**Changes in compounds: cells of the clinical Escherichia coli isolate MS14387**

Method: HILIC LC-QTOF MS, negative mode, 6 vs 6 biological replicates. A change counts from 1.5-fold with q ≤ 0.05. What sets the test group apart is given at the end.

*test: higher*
2-Methylcitric acid: 9.1x, 6/6 agree; Methionine: 3.4x, 6/6 agree; 5'-Methylthioadenosine: 3.2x, 6/6 agree; Histidine: 2.6x, 6/6 agree; S-Adenosylhomocysteine: 2.5x, 6/6 agree; dAMP: 2.2x, 6/6 agree; Guanosine: 2x, 6/6 agree; Vaccenic acid: 2x, 6/6 agree; Tyrosine: 1.8x, 6/6 agree; Cytidine: 1.7x, 6/6 agree.

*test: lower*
Trehalose: 20x, 6/6 agree; Uracil: 16x, 6/6 agree; Orotic acid: 11x, 6/6 agree; Ribose: 6x, 6/6 agree; Guanine: 4x, 5/5 agree; Glucose 1-phosphate: 4x, 6/6 agree; Glucose: 3.6x, 5/6 agree; Hypoxanthine: 3.1x, 6/6 agree; cAMP: 3x, 6/6 agree; Phosphoenolpyruvic acid: 2.8x, 6/6 agree; Glucose 6-phosphate: 2.6x, 6/6 agree; Xanthine: 2.5x, 6/6 agree; 3-Phosphoglyceric acid: 2.4x, 6/6 agree; Glutamic acid: 2.1x, 6/6 agree; UDP: 2.1x, 6/6 agree; Alanine: 2x, 6/6 agree; GABA: 2x, 6/6 agree; Succinic acid: 1.9x, 6/6 agree; dCMP: 1.6x, 6/6 agree; ADP: 1.6x, 6/6 agree.

What differed: pooled human serum vs RPMI medium (2 h). Cells of a clinical Escherichia coli isolate were grown overnight in rich broth, pelleted and resuspended for 2 h either in pooled human serum, as a stand-in for the bloodstream during sepsis, or in the defined cell-culture medium RPMI 1640. The cells were then chilled in cold PBS, washed and extracted. Polar metabolites were measured by hydrophilic interaction liquid chromatography–mass spectrometry in negative ion mode and identified against authentic standards.

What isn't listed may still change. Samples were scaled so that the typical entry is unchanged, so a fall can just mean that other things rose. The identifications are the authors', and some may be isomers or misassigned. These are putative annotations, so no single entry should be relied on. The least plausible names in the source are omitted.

In serum, trehalose, a compatible solute that E. coli makes from glucose, is markedly lower, as are glucose, its phosphates and downstream glycolytic intermediates such as phosphoenolpyruvate and 3-phosphoglycerate. The pyrimidine precursors orotic acid and uracil also fall steeply. Serum-exposed cells are higher in methionine-cycle metabolites (methionine, S-adenosylhomocysteine, 5'-methylthioadenosine) and in 2-methylcitrate of the propionate-degrading methylcitrate cycle; hexose disaccharides are hard to separate on this chromatography, so the trehalose signal may include isomers.